# Metabolites detected in colonic contents of control mice

Luminal contents were collected from the colons of untreated control mice and profiled by untargeted liquid chromatography–mass spectrometry. These mice were the healthy reference group in a study of colitis induced by dextran sulfate sodium (DSS), a chemical that damages the colonic lining, and of treatment with hyodeoxycholic acid, a secondary bile acid. Colonic contents are a mixture of diet residue, host secretions and the products of the gut microbial community.

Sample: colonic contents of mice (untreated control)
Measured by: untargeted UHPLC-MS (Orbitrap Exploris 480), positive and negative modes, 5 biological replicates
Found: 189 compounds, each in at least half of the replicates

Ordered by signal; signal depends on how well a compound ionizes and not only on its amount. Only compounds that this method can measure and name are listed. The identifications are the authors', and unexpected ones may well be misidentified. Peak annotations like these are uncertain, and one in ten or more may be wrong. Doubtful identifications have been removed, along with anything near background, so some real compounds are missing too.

rank	molecule
1	2-Hydroxyisocaproic acid
2	Phenyllactic acid
3	Uracil
4	Hypoxanthine
5	Lactic acid
6	Palmitic acid
7	Xanthine
8	Butyric acid
9	Thymine
10	Linoleic acid
11	Oleic acid
12	Pentadecanoic acid
13	Isovaleric acid
14	Choline
15	Isoleucine
16	Phenylalanine
17	Myristic acid
18	Leucine
19	Cytosine
20	Pantothenic acid
21	3-Methyl-2-oxovaleric acid
22	N-Acetylgalactosamine
23	Pyruvic acid
24	Valine
25	Enterolactone
26	Arachidonic acid
27	Hydrocinnamic acid
28	Sphinganine
29	GABA
30	3-Methyl-2-oxobutanoic acid
31	Succinic acid
32	Adenine
33	Proline
34	2-Hydroxyglutaric acid
35	5-Aminopentanoic acid
36	Urocanic acid
37	Indole-3-acetic acid
38	Glutamic acid
39	Benzoic acid
40	Val-Val
41	7-Keto-3alpha,12alpha-dihydroxycholanic acid
42	Propionic acid
43	Indole-3-carboxaldehyde
44	Lithocholic acid
45	Threonine
46	Lysine
47	Betaine
48	Deoxycholic acid
49	N2-Acetyllysine
50	Carnitine
51	Gly-Leu
52	Histidine
53	Phenethylamine
54	Palmitoylethanolamide
55	2-Hydroxybutyric acid
56	Dihydroferulic acid
57	Ursodeoxycholic acid
58	FA 20:1
59	Glycine
60	FA 22:6
61	Uric acid
62	Creatinine
63	Deoxyinosine
64	7-Methylguanine
65	ADMA
66	Nicotinic acid
67	Lauric acid
68	Guanine
69	Methionine
70	Thymidine
71	N-Acetylglutamic acid
72	Deoxyadenosine
73	Trimethylamine N-oxide
74	Serine
75	N6,N6,N6-Trimethyllysine
76	Leu-Pro
77	Thr-Leu
78	Arginine
79	N2-Acetylornithine
80	Arachidic acid
81	Leu-Phe
82	Gly-Val
83	Taurochenodeoxycholic acid
84	Azelaic acid
85	myo-Inositol
86	Riboflavin
87	Capric acid
88	Tyrosine
89	Ornithine
90	Indole-3-carboxylic acid
91	N6-Acetyllysine
92	3-Hydroxy-3-methylglutaric acid
93	Pyridoxine
94	Tyramine
95	PC 18:0_18:2
96	Malic acid
97	Val-Phe
98	Ala-Ala
99	LPC 16:0
100	4-Guanidinobutanoic acid
101	N-Acetylputrescine
102	Serotonin
103	N-Acetylaspartic acid
104	Dihydrocaffeic acid
105	Taurine
106	Gln-Ile
107	PC 16:0_18:2
108	5-Hydroxyindoleacetic acid
109	2-Aminobutyric acid
110	Nonanoic acid
111	LPE 16:0
112	Orotic acid
113	4-Hydroxyphenyllactic acid
114	gamma-Glu-Ala
115	Glyceric acid
116	Gln-Val
117	Adenosine
118	N8-Acetylspermidine
119	Phe-Pro
120	Glutaric acid
121	Indolelactic acid
122	N1-Methyl-2-pyridone-5-carboxamide
123	Uridine
124	Phenylpyruvic acid
125	Ferulic acid
126	N-Acetylneuraminic acid
127	1-Methylguanosine
128	Citrulline
129	Taurocholic acid
130	MG 16:0
131	Hyodeoxycholic acid
132	Creatine
133	Indole-3-propionic acid
134	Sorbitol
135	Glu-Val
136	Glucuronic acid
137	Pro-Ala
138	Caprylic acid
139	Gly-Gly
140	4-Hydroxyphenylpyruvic acid
141	trans-4-Hydroxyproline
142	LPE 18:1
143	Gln-Thr
144	Inosine
145	Pseudouridine
146	LPC 18:0
147	PC 16:0_16:0
148	SM 34:1;O2
149	Phe-Phe
150	2-Oxoglutaric acid
151	3-Hydroxybutyric acid
152	CAR 18:1
153	CAR 16:0
154	Gln-Pro
155	Deoxycytidine
156	4-Acetamidobutanoic acid
157	gamma-Glu-Phe
158	Asp-Pro
159	Diaminopimelic acid
160	Gln-Asp
161	Citric acid
162	Putrescine
163	N-Acetylglucosamine
164	Kynurenic acid
165	PC 16:0_22:6
166	Glutamine
167	Dihydroorotic acid
168	Trehalose
169	Histamine
170	Guanosine
171	beta-Alanine
172	Gln-Gln
173	Pyroglutamic acid
174	beta-Sitosterol
175	dGMP
176	Gln-Phe
177	PE 16:0_18:2
178	Glu-Asp
179	Campesterol
180	1-Methylnicotinamide
181	Sucrose
182	Deoxyguanosine
183	1-Methyladenosine
184	2-Aminoadipic acid
185	Xanthosine
186	dAMP
187	Gln-Met
188	3-Aminoisobutyric acid
189	3-Ureidopropionic acid

Many of the most intense compounds are typical products of bacterial fermentation: 2-hydroxyisocaproic acid and 3-methyl-2-oxovaleric acid from branched-chain amino acid breakdown, phenyllactic and hydrocinnamic acids from phenylalanine, and lactic, butyric and isovaleric acids. Free nucleobases such as uracil, hypoxanthine, xanthine and thymine also rank highly, alongside long-chain free fatty acids and microbially modified secondary bile acids such as deoxycholic and lithocholic acid. Plant sterols such as sitosterol and campesterol most likely come from the chow, and enterolactone is made by gut bacteria from dietary plant lignans.